== Metabolites detected in Holstein dairy cow blood plasma by HILIC LC-MS in positive ion mode ==

Plasma was taken from postpartum Holstein cows that were either healthy or had a left displaced abomasum. Cows with the condition were sampled on the day of diagnosis and again 14 days after surgical correction. In this condition the abomasum (the true stomach) shifts to the left side of the abdomen, usually in early lactation, and it is associated with negative energy balance. Positive-mode untargeted hydrophilic interaction LC-MS was used to identify compounds, and this page lists what was found across all samples pooled.

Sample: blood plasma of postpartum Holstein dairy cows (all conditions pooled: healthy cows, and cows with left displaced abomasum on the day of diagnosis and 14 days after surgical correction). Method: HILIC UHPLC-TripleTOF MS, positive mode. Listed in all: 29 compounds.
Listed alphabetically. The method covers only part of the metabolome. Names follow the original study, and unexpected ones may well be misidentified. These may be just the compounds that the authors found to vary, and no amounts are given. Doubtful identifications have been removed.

2-Methylbutyrylcarnitine
3-Methylhistidine
Arginine
Betaine
Bilirubin
CAR 16:0
CAR 18:0
CAR 2:0
Carnitine
Cholic acid
Citrulline
Creatine
Creatinine
Cytidine
Glycerophosphocholine
Glycocholic acid
Hippuric acid
Leucine
LPC 14:0
LPC 16:0
LPC 18:0
LPC 18:1
Methionine
Nicotinamide
Taurocholic acid
Trimethylamine N-oxide
Tryptophan
Tyrosine
Urea

Lipid-related compounds in the list include free carnitine, acetylcarnitine and long-chain acylcarnitines (C16:0, C18:0), as well as several lysophosphatidylcholines. Cholate and its glycine and taurine conjugates were also identified, along with urea, creatine, creatinine and trimethylamine N-oxide.